**Polar metabolites of Streptococcus pyogenes 5448 (M1T1) cells in RPMI 1640**

Strain 5448 is a widely studied clinical isolate of the invasive M1T1 clone of Streptococcus pyogenes. After overnight growth in rich broth, cells were moved to RPMI 1640 medium, then quenched in cold PBS, washed and extracted. The polar metabolites were profiled by hydrophilic interaction LC-MS in negative ion mode.

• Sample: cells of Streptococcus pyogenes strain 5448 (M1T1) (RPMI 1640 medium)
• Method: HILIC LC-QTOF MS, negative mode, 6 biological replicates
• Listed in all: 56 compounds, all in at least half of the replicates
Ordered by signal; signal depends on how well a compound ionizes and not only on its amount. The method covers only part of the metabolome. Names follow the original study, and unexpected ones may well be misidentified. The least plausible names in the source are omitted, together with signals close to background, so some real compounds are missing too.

• Pyroglutamic acid
• Glutamic acid
• Aspartic acid
• Asparagine
• 3-Phosphoglyceric acid
• Glyceric acid
• Adenine
• UDP-N-acetylglucosamine
• AMP
• Palmitic acid
• Orotic acid
• Threonine
• Phosphoenolpyruvic acid
• Pantothenic acid
• NADH
• Fructose
• Uracil
• Histidine
• UDP-galactose
• Malic acid
• dUMP
• Proline
• UMP
• Oleic acid
• Adenosine
• CMP
• Myristic acid
• Leucine
• Cytidine
• Methionine
• GMP
• ADP
• Guanine
• UDP
• Coenzyme A
• Serine
• Uridine
• Phenylalanine
• Guanosine
• Ala-Gly
• 2-Oxoglutaric acid
• Carbamoylaspartic acid
• Glutathione
• Thiamine pyrophosphate
• Glycine
• Succinic acid
• Maltose
• dCMP
• Tyrosine
• Glucose
• Alanine
• Valine
• Galactose
• Tryptophan
• Isoleucine
• Ribose 5-phosphate

Pyroglutamate, glutamate and aspartate are the strongest signals, and part of the pyroglutamate may arise from glutamate cyclization during analysis. 3-Phosphoglycerate, adenine and UDP-N-acetylglucosamine also rank high.